**Salicylic acid**

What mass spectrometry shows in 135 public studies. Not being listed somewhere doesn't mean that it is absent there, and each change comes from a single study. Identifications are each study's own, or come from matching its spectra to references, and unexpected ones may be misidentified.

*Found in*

blood plasma (Homo sapiens): 15 studies
blood serum (Homo sapiens): 10 studies
feces (Homo sapiens): 10 studies
urine (Homo sapiens): 8 studies
blood serum (Mus musculus): 6 studies
feces (Mus musculus): 3 studies
liver (Mus musculus): 3 studies
leaf (Triticum aestivum): 3 studies
leaf (Arabidopsis thaliana): 2 studies
leaf (Arabidopsis thaliana with Pseudomonas syringae): 2 studies
fruit and vegetable juice (Malus domestica with Brassica oleracea with Rubus fruticosus with Citrus aurantiifolia with Zingiber officinale): 2 studies
blood plasma (Mus musculus): 2 studies
cecal contents (Mus musculus): 2 studies
gastrocnemius muscle (Mus musculus): 2 studies
leaf (Nicotiana tabacum): 2 studies
grain (Oryza sativa): 2 studies
cecal contents (Rattus norvegicus): 2 studies
leaf (Vitis vinifera): 2 studies
rhizosphere soil (microbial community with Salix matsudana): 2 studies
leaf (Amaranthus caudatus): 1 study
seed (Amaranthus caudatus): 1 study
leaf (Amaranthus cruentus): 1 study
leaf (Amaranthus hypochondriacus): 1 study
root (Arabidopsis thaliana): 1 study
shoot (Arabidopsis thaliana): 1 study
cell suspension culture (Arabidopsis thaliana): 1 study
taproot (Beta vulgaris): 1 study
feces (Bos taurus): 1 study
blood plasma (Bos taurus): 1 study
cotyledon (Brassica napus with Leptosphaeria maculans): 1 study
mesophyll cells (Brassica napus): 1 study
root (Brassica rapa): 1 study
leaf (Camellia sinensis): 1 study
tea infusion (Camellia sinensis): 1 study
rumen fluid (Capra hircus): 1 study
fruit pith (Citrus reticulata): 1 study
hypocotyl (Cucurbita moschata): 1 study
feces (Felis catus): 1 study
root (Fragaria x ananassa): 1 study
seed (Glycine max): 1 study
leaf (Glycine soja): 1 study
root (Gossypium hirsutum): 1 study
saliva (Homo sapiens): 1 study
colostrum (Homo sapiens): 1 study
bronchial epithelial lining fluid (Homo sapiens): 1 study
nasal lavage fluid (Homo sapiens): 1 study
sputum (Homo sapiens): 1 study
skin (Homo sapiens): 1 study
patient-derived xenograft tumor (Homo sapiens with Mus musculus): 1 study
breast tumor (Homo sapiens): 1 study
meconium (Homo sapiens): 1 study
glioblastoma xenograft (Homo sapiens with Mus musculus): 1 study
pancreas (Homo sapiens): 1 study
bud (Lycium barbarum): 1 study
flower bud (Malus domestica): 1 study
root (Medicago sativa): 1 study
seed (Medicago truncatula): 1 study
lung (Mus musculus): 1 study
skeletal muscle (Mus musculus): 1 study
prostate (Mus musculus): 1 study
placenta (Mus musculus): 1 study
fetal serum (Mus musculus): 1 study
quadriceps muscle (Mus musculus): 1 study
striatum (Mus musculus): 1 study
leaf (Nicotiana benthamiana): 1 study
leaf (Nicotiana tabacum with Bacillus velezensis): 1 study
developing grain (Oryza sativa): 1 study
leaf (Oryza sativa): 1 study
rhizome (Paris polyphylla): 1 study
leaf (Populus deltoides): 1 study
phloem (Populus deltoides): 1 study
stem (Prunus mume): 1 study
stem (Prunus mume with Prunus persica): 1 study
blood serum (Rattus norvegicus): 1 study
fruit (Solanum lycopersicum): 1 study
root (Sorghum bicolor): 1 study
blood serum (Sus scrofa): 1 study
heart (Sus scrofa): 1 study
grain (Triticum aestivum): 1 study
leaf (Triticum aestivum with Zymoseptoria tritici): 1 study
flower (Vitex negundo): 1 study
stem (Vitex negundo): 1 study
leaf (Vitex negundo): 1 study
wine (Vitis vinifera): 1 study
cane (Vitis vinifera): 1 study
leaf (Zea mays): 1 study
rhizosphere soil (microbial community): 1 study
grassland soil (microbial community): 1 study
pasture forage (microbial community): 1 study
forest soil (microbial community): 1 study
rhizosphere soil (microbial community with Saposhnikovia divaricata): 1 study
rhizosphere soil (microbial community with Carthamus tinctorius): 1 study
compost (microbial community with Agaricus bisporus): 1 study
supragingival dental plaque (microbial community with Homo sapiens): 1 study
rhizosphere soil (microbial community with Glycine max): 1 study

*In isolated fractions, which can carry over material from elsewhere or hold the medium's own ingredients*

leaf surface, surface wash (Arabidopsis thaliana): 1 study
root, root exudates (Musa acuminata): 1 study
root, root exudate (Prunus persica): 1 study
biological soil crust, soil water (microbial community): 1 study

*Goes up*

blood serum of 7-week-old female C57BL/6 mice | Charles River (hyperparasitemia-susceptible) vs Jackson (resistant) vendor mice | 1.7-fold (n=6)
exocarp of developing Juglans mandshurica fruit | 90 vs 30 days after pollination | 6-fold (n=3)
mature unmilled grains of Asian rice (Oryza sativa) varieties | red rice varieties vs brown rice varieties | 2-fold (n=4)
dehusked grain of Hassawi red rice (Oryza sativa) | multiplex Hd2/Hd4/Hd5/GS3/GN1a/Sd1 mutant vs wild type | 2.1-fold (n=3)
leaves of wild soybean (Glycine soja) seedlings | low potassium (2 weeks) vs normal potassium, ecotype GS1 | 1.6-fold (n=4)
leaves of wild soybean (Glycine soja) seedlings | ecotype GS2 vs ecotype GS1, both with normal potassium | 2.1-fold (n=4)
leaves of wild soybean (Glycine soja) seedlings | ecotype GS2 vs ecotype GS1, both under low potassium stress | 1.7-fold (n=4)
leaves of field-grown Vitis vinifera 'Malvasia Fina' vines | esca chlorotic leaves vs healthy vines | 2.1-fold (n=6)
leaves of field-grown Vitis vinifera 'Malvasia Fina' vines | esca scorched leaves vs healthy vines | 3.8-fold (n=6)
leaves of field-grown Vitis vinifera 'Malvasia Fina' vines | esca scorched vs chlorotic leaves | 1.8-fold (n=6)
third leaves of Triticum aestivum cv. Alixan plants | Zymoseptoria tritici inoculated vs mock-inoculated, 13 days after inoculation | 1.8-fold (n=9)
leaves of 5-week-old Arabidopsis thaliana plants (Col-0 background) | P. syringae DC3000 vs mock (72 h), wild type Col-0 | 1.6-fold (n=4)
leaves of 5-week-old Arabidopsis thaliana plants (Col-0 background) | P. syringae DC3000 vs mock (24 h), med16 mutant | 3.1-fold (n=4)
leaves of 5-week-old Arabidopsis thaliana plants (Col-0 background) | P. syringae DC3000 vs mock (72 h), med16 mutant | 2.5-fold (n=4)
leaves of 5-week-old Arabidopsis thaliana plants (Col-0 background) | P. syringae DC3000 vs mock (24 h), med25 mutant | 2.9-fold (n=4); this study has 5 more such comparisons
developing seeds (R6 stage) of field-grown Glycine max | high-oil cultivar Liaodou 90 vs high-protein cultivar Liaodou 84 | 1.7-fold (n=6)
mature grains of Amaranthus caudatus | cultivar Emerald Tassels vs Coral Fountain | 1.7-fold (n=3)
xylem sap of greenhouse-grown Populus × canescens clone INRA 717-1B4 plants | 0.4 mM vs 2.0 mM ammonium | 5.2-fold (n=6)
xylem sap of greenhouse-grown Populus × canescens clone INRA 717-1B4 plants | 8.0 mM vs 2.0 mM ammonium | 4.5-fold (n=6)
xylem sap of greenhouse-grown Populus × canescens clone INRA 717-1B4 plants | 0.4 mM vs 2.0 mM nitrate | 3.3-fold (n=5)

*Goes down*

blood serum of male C57BL/6 mice | high-fat diet (NAFLD) vs standard chow, 12 weeks | 3.5-fold (n=9)
serum of Sprague-Dawley rats | podophyllotoxin (20 mg/kg/day) vs control | 2.4-fold (n=7)
blood serum of 87-week-old female C57BL/6J mice | calorie restriction (fasted overnight) vs ad libitum feeding (not fasted) | 5.9-fold (n=8)
blood serum of 87-week-old female C57BL/6J mice | calorie restriction in two meals (fasted overnight) vs ad libitum feeding (not fasted) | 5.2-fold (n=8)
blood serum of 87-week-old female C57BL/6J mice | 4 h time-restricted feeding (fasted overnight) vs ad libitum feeding (not fasted) | 2.3-fold (n=7)
blood serum of 87-week-old female C57BL/6J mice | 8 h time-restricted feeding (fasted overnight) vs ad libitum feeding (not fasted) | 3.3-fold (n=7)
embryos of developing Juglans mandshurica fruit | 50 vs 30 days after pollination | 7.1-fold (n=3)
embryos of developing Juglans mandshurica fruit | 70 vs 30 days after pollination | 15-fold (n=3)
mature unmilled grains of Asian rice (Oryza sativa) varieties | black rice varieties vs red rice varieties | 1.5-fold (n=24)
leaves of Zea mays B73 seedlings | 48 h re-watering vs 96 h PEG-6000 osmotic stress | 1.6-fold (n=3)
rhizosphere soil of flowering safflower (Carthamus tinctorius) in field plots in Yunnan | tobacco–safflower rotation at Longpan vs soybean–safflower rotation at Chenghai | 1.6-fold (n=6)
rhizosphere soil of flowering safflower (Carthamus tinctorius) in field plots in Yunnan | apple orchard intercropping at Lijiang vs soybean–safflower rotation at Chenghai | 1.6-fold (n=6)
taproots of greenhouse-grown sugarbeet (Beta vulgaris) plants | 40 d storage at 5 °C vs at harvest | 2.1-fold (n=6)
taproots of greenhouse-grown sugarbeet (Beta vulgaris) plants | 120 d storage at 5 °C vs at harvest | 2-fold (n=6)
taproots of greenhouse-grown sugarbeet (Beta vulgaris) plants | 120 d storage at 12 °C vs at harvest | 2-fold (n=6)
xylem sap of greenhouse-grown Populus × canescens clone INRA 717-1B4 plants | nitrate vs ammonium, both at 2.0 mM | 2.4-fold (n=6)
xylem sap of greenhouse-grown Populus × canescens clone INRA 717-1B4 plants | nitrate vs ammonium, both at 0.4 mM | 3.9-fold (n=5)
xylem sap of greenhouse-grown Populus × canescens clone INRA 717-1B4 plants | nitrate vs ammonium, both at 8.0 mM | 9.3-fold (n=6)